**N-Methylhydroxyproline**

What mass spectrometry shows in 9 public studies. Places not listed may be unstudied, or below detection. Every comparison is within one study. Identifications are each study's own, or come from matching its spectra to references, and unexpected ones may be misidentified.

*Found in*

• blood plasma (Homo sapiens): 5 studies
• blood serum (Homo sapiens): 2 studies
• feces (Homo sapiens): 1 study
• cecal content (Rattus norvegicus): 1 study